Metabolites in hemolymph plasma of Pacific white shrimp (Litopenaeus vannamei) after control dsRNA and saline injection, negative ion mode

Pacific white shrimp received repeated injections, every 24 h, of a control double-stranded RNA against green fluorescent protein, which does not silence any shrimp gene, and then sterile saline instead of a bacterial challenge. Hemolymph was drawn into cold EDTA and centrifuged to remove hemocytes and bacteria, and the plasma was analysed by untargeted reverse-phase LC-MS/MS. Each sample pooled hemolymph from several shrimp. This group is the baseline against which hemocyanin knockdown and Vibrio parahaemolyticus infection were compared.

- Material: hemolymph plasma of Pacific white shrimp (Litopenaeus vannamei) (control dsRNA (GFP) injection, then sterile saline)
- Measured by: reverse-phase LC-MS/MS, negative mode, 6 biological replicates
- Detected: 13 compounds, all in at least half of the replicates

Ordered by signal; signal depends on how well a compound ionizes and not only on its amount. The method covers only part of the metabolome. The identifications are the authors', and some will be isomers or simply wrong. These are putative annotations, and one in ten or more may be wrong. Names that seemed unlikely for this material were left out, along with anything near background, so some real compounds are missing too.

- PC 16:0_20:5
- PC 18:1_20:5
- LPC 16:0
- PC 18:1_22:6
- LPC 18:1
- LPC 18:2
- LPE 18:0
- Uric acid
- LPE 16:0
- LPE 18:1
- LPE 20:5
- Glutamine
- 20-Hydroxyecdysone

Phosphatidylcholines carrying eicosapentaenoic (20:5) or docosahexaenoic (22:6) acid lead the list, followed by lysophosphatidylcholines and lysophosphatidylethanolamines, reflecting the marine polyunsaturated diet of shrimp. Uric acid and glutamine are also detected, as is 20-hydroxyecdysone, the main crustacean moulting hormone.